Rumen fluid metabolites across growth stages and seasons in Holstein cattle

Holstein growing heifers of about 7 months, heifers of about 16 months and lactating cows of about 41 months were sampled on one farm on two dates. The April sampling had a mean temperature-humidity index near 51, and the August sampling came after more than three weeks of summer heat stress at a mean index near 81. Rumen fluid was collected by stomach tube and profiled by untargeted reverse-phase LC-MS in positive ion mode.

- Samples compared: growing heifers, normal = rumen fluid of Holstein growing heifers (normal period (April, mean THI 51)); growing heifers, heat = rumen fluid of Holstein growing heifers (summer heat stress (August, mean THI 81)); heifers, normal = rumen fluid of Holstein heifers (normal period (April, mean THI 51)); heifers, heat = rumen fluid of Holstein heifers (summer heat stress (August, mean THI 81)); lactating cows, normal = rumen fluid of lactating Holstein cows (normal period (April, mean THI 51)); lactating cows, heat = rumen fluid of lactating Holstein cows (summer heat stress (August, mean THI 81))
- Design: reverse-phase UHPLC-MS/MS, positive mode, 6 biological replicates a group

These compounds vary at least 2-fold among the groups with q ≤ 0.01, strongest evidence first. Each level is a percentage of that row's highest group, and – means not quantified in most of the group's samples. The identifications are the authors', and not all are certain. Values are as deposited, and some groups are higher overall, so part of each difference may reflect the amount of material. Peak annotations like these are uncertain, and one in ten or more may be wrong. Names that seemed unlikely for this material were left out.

| Name | growing heifers, normal | growing heifers, heat | heifers, normal | heifers, heat | lactating cows, normal | lactating cows, heat |
| --- | --- | --- | --- | --- | --- | --- |
| Equol | 11 | 11 | 14 | 13 | 100 | 53 |
| Riboflavin | 9 | 26 | 22 | 32 | 92 | 100 |
| Guanine | 6 | 13 | 10 | 22 | 68 | 100 |
| 3-Methylindole | 9 | 10 | 39 | 43 | 100 | 97 |
| Pipecolic acid | 10 | 30 | 18 | 33 | 72 | 100 |
| Deoxyadenosine | 3 | 55 | 34 | 100 | 51 | 27 |
| Adenosine | 16 | 28 | 94 | 100 | 15 | 17 |
| Ala-Ile | 10 | 10 | 7 | 19 | 100 | 61 |
| Val-Pro | 36 | 39 | 26 | 56 | 96 | 100 |
| Nicotinic acid | 39 | 36 | 24 | 30 | 100 | 58 |
| Thiamine | 9 | 42 | 28 | 22 | 100 | 82 |
| Asp-Glu | 26 | 26 | 40 | 100 | 32 | 30 |
| MG 18:1 | 24 | 54 | 20 | 75 | 92 | 100 |
| CMP | 15 | 78 | 68 | 100 | 41 | 40 |
| MG 18:0 | 66 | 60 | 23 | 55 | 61 | 100 |
| Adenine | 15 | 25 | 26 | 31 | 100 | 38 |
| Sphingosine | 100 | 73 | 36 | 40 | 59 | 79 |
| Indolelactic acid | 30 | 26 | 43 | 26 | 100 | 68 |
| Maltose | 21 | 100 | 93 | 72 | 97 | 61 |
| Asp-Phe | 33 | 34 | 40 | 100 | 40 | 43 |
| Sphinganine | 44 | 100 | 50 | 77 | 43 | 74 |

Many microbial products, including equol, riboflavin, guanine, pipecolic acid and 3-methylindole, are highest in the lactating cows. Adenosine and the Asp-containing dipeptides instead peak in heifers. Heat stress is confounded with sampling date, so seasonal differences in forage or management cannot be separated from the effect of temperature. Rations also usually differ between growth stages.